**Metabolites detected in Helicobacter pylori cells by positive-mode reversed-phase LC-MS/MS**

Logarithmic-phase cultures of Helicobacter pylori, a microaerophilic bacterium that colonizes the human stomach, were pelleted, washed and extracted with cold aqueous methanol. Compounds found in untreated cultures and in cultures treated with antimicrobial peptides are listed together. Identification relied on accurate mass and spectral matching to public metabolite databases.

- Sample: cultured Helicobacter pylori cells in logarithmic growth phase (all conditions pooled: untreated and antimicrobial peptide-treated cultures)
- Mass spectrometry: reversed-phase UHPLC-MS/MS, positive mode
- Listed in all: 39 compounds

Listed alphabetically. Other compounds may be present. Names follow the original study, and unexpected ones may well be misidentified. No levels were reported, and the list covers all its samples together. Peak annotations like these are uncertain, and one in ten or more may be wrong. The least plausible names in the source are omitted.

- 5'-Methylthioadenosine
- Ala-Ala
- Ala-Leu
- Ala-Val
- Aspartic acid
- CMP
- Cytidine
- Deoxycytidine
- Gly-Pro
- Gly-Val
- GMP
- Guanine
- Guanosine
- Histidine
- Hypoxanthine
- Ile-Asp
- Ile-Val
- Leu-Arg
- Leu-Gly
- Lysine
- Methionine
- N-Acetylhexosamine 1-phosphate
- Nicotinamide
- Nicotinic acid
- Ornithine
- Phe-Asp
- Phe-Gly
- Pro-Thr
- Proline
- Ser-Ile
- Ser-Leu
- Ser-Lys
- Thiamine
- Thr-Val
- Threonine
- Thymine
- Tyrosine
- Uracil
- Xanthine

Free amino acids, including ornithine, histidine, proline and methionine, appear alongside 5'-methylthioadenosine, a by-product of reactions that consume S-adenosylmethionine, such as polyamine synthesis. Pyrimidine and purine building blocks (cytidine, CMP, GMP, guanine, uracil, thymine) and the vitamins thiamine, nicotinamide and nicotinic acid are also present. Dipeptide assignments are tentative because isomers such as Leu and Ile cannot be separated by mass.